## Metabolite changes in Streptomyces virginiae KH13 mycelium confronting a fungal plant pathogen (negative-ion mode)

Streptomyces strain KH13 (Streptomyces virginiae) antagonizes fungal plant pathogens on agar. The bacterium was streaked 5 cm from a fungal pathogen plug in a face-to-face plate assay and grown for six days at 28 °C until a clear inhibition zone formed; its mycelium was then scraped off and compared with KH13 grown alone on the same medium. Metabolites were measured by a widely targeted LC-MS/MS panel in negative-ion mode.

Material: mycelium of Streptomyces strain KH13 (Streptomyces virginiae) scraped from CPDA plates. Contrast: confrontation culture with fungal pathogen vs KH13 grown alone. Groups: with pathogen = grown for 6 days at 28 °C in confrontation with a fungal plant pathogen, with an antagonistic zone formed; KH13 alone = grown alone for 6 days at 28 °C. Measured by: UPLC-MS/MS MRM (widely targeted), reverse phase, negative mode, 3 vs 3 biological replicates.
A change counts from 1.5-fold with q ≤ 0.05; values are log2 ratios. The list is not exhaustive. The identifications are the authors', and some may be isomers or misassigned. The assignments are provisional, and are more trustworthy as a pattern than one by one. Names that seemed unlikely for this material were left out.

Of 65 compounds compared, 14 were higher and 12 lower in “with pathogen” than in “KH13 alone”.

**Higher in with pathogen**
name	log2 fold change	consistent replicates	q
FA 16:1	+1.9	3/3	8e-06
Xanthosine	+1.4	3/3	1e-05
3-Hydroxybutyric acid	+1.3	3/3	6e-05
Malonic acid	+1.1	3/3	0.0004
Uridine	+1.1	3/3	6e-05
cis-Aconitic acid	+1.0	3/3	2e-05
Oxaloacetic acid	+1.0	3/3	6e-05
Xanthosine 5'-monophosphate	+0.9	3/3	2e-05
FMN	+0.9	3/3	0.03
Trehalose 6-phosphate	+0.9	3/3	6e-05
Citric acid	+0.8	3/3	5e-05
Glyceric acid	+0.7	3/3	6e-05
Isocitric acid (tentative)	+0.7	3/3	0.002
gamma-Glu-Cys	+0.7	3/3	0.004

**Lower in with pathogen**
molecule	log2 fold change	consistent replicates	q
Lactic acid	-3.2	3/3	0.0001
UDP-glucuronic acid	-3.0	3/3	6e-06
Pantetheine	-2.1	3/3	2e-05
Shikimate 3-phosphate	-1.8	3/3	3e-05
UDP-galactose	-1.7	3/3	1e-05
UDP	-1.4	3/3	5e-05
2-Hydroxyglutaric acid	-1.4	3/3	1e-05
Glycerol 1-phosphate	-1.1	3/3	3e-05
UDP-N-acetylglucosamine	-1.1	3/3	0.001
3-Methyl-2-oxobutanoic acid	-0.9	3/3	5e-05
Pseudouridine	-0.8	3/3	0.0002
3-Isopropylmalic acid	-0.7	3/3	0.0004

Several TCA cycle intermediates, including citrate, cis-aconitate, isocitrate and oxaloacetate, are higher in the confronted mycelium, whereas lactate and the nucleotide sugars UDP-glucuronic acid, UDP-galactose and UDP-N-acetylglucosamine are lower. Mycelium scraped from agar may carry compounds that diffused from the fungus or the medium, so not every difference need originate inside the bacterial cells.